Polar metabolites of the fetal mouse stomach at embryonic day 15.5

Stomachs were dissected from mouse embryos at embryonic day 15.5 and extracted with chloroform–methanol for untargeted reverse-phase LC-MS in positive ion mode. Before birth the stomach does not digest food, although the fetus swallows amniotic fluid.

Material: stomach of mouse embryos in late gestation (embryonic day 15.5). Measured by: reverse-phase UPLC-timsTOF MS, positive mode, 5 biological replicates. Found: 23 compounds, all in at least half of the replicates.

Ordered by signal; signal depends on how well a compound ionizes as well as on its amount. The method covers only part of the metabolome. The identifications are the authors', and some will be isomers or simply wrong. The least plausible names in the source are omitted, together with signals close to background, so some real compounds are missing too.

rank	name
1	Pantothenic acid
2	Phenylalanine
3	Carnitine
4	AMP
5	Leucine
6	Tryptophan
7	Choline
8	Tyrosine
9	Isoleucine
10	Adenosine
11	Glutamine
12	GMP
13	Proline
14	Lysine
15	Spermidine
16	5'-Methylthioadenosine
17	Glutathione disulfide
18	Spermine
19	Arginine
20	Uracil
21	gamma-Glu-Leu
22	gamma-Glu-Tyr
23	Creatinine

Pantothenic acid (vitamin B5, the precursor of coenzyme A) leads the list, followed by essential amino acids, carnitine and AMP.